## Serum metabolites of broiler chickens fed fermented brewer's spent grains versus a basal diet (HILIC LC-MS, positive mode)

Male white-feathered broilers, a Cobb × Hy-Line Brown cross, were fed either a commercial basal diet or the same diet with 20% wet-fermented brewer's spent grains from day one until day 21. The fermented feed was brewer's spent grains mixed with corn and wheat bran and fermented with Lactobacillus acidophilus, Bifidobacterium and Bacillus subtilis. Serum was taken from the wing vein of one bird per cage after a 12-hour fast and profiled by untargeted hydrophilic-interaction LC-MS.

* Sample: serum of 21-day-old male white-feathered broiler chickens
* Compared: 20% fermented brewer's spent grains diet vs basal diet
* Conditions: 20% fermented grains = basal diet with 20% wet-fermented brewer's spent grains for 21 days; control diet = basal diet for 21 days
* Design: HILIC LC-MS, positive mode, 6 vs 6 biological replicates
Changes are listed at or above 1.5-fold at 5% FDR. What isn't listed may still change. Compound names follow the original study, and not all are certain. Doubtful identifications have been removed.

Of 85 compounds compared, none was higher and 3 lower in “20% fermented grains” than in “control diet”.

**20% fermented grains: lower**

| name | factor | consistent replicates | q |
| --- | --- | --- | --- |
| CAR 16:0 | 3.1x | 6/6 | 7e-05 |
| CAR 18:1 | 2.7x | 6/6 | 7e-05 |
| CAR 18:0 | 1.5x | 6/6 | 0.03 |

Three compounds pass the test, and all are long-chain acylcarnitines: the C16:0, C18:1 and C18:0 esters, which carry fatty acids into mitochondria for beta-oxidation. All three are lower in birds on the fermented-grain diet. The birds were fasted before sampling, so these levels reflect the fasted state.